# Metabolites of field-collected Riccia gougetiana var. armatissima thalli from Germany

Riccia gougetiana is a thallose liverwort of the order Marchantiales. This variety was collected from a biological soil crust in Germany. Thalli were washed free of soil, frozen, extracted in cold methanol–water and profiled by reverse-phase LC–MS in negative ion mode, with compound names assigned computationally from fragment spectra.

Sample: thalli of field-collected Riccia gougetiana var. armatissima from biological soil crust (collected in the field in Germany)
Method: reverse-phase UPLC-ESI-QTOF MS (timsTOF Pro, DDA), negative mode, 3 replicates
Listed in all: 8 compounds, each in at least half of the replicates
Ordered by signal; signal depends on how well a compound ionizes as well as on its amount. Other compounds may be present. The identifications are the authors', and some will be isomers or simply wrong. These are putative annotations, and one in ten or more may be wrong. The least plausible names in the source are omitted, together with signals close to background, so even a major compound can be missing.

rank	metabolite	seen in
1	Glu-Leu	3/3
2	Ornithine	3/3
3	Coumaric acid	3/3
4	LPE 20:5	3/3
5	Pyruvic acid	2/3
6	LPE 18:0	3/3
7	FA 18:1	3/3
8	Riboflavin	3/3

A leucine-containing glutamyl dipeptide (Glu-Leu) gives the strongest signal, ahead of ornithine. The phenylpropanoid coumaric acid and the central-metabolism acid pyruvic acid are also prominent. All identities are putative annotations from an untargeted survey.